Title: Metabolites of mung bean sour liquid after 1 h of fermentation, positive-mode LC-MS

Mung bean sour liquid is a traditional fermented food made from mung beans (Vigna radiata), fermented by a mixed microbial community that includes Lactobacillus and Lactococcus. Liquid from independent batches at a traditional workshop was sampled 1 h into fermentation at ambient temperature (5-10 °C) and profiled by reversed-phase LC-MS in positive ion mode.

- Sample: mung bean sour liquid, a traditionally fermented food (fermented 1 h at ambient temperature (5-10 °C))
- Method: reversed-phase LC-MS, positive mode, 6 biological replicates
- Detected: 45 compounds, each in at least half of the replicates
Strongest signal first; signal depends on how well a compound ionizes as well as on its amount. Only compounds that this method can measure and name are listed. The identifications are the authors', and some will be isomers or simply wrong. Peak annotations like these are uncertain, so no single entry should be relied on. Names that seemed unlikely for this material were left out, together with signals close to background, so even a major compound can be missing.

1. PC 18:2_18:3
2. gamma-Glu-Leu
3. MG 18:1
4. PC 18:3_18:3
5. LPC 16:0
6. DG 18:0_18:2
7. DG 18:0_18:3
8. Adenine
9. PC 18:1_18:3
10. Glycerophosphocholine
11. Pyroglutamic acid
12. LPC 18:2
13. Glu-Phe
14. Pantothenic acid
15. Betaine
16. 13-HODE
17. LPC 18:0
18. Glu-Trp
19. Adenosine
20. LPC 18:1
21. PE 18:2_18:2
22. LPC 18:3
23. Uracil
24. Pyridoxine
25. Glu-Thr
26. gamma-Glu-Cys
27. Nicotinamide
28. Pro-Val
29. 9-OxoODE
30. Gly-Leu
31. Ser-Leu
32. Thr-Leu
33. His-Leu
34. Ile-Ile
35. Serine
36. Lys-Val
37. Val-Arg
38. Ala-Leu
39. Trigonelline
40. His-Val
41. Val-Ile
42. Tyr-Leu
43. Phe-Lys
44. Val-Phe
45. Phe-Ile

Phosphatidylcholines and diacylglycerols that carry 18:2 and 18:3 chains are prominent, reflecting the linoleic- and linolenic-rich lipids of the bean. The gamma-glutamyl dipeptide gamma-Glu-Leu and free adenine are also among the strongest signals.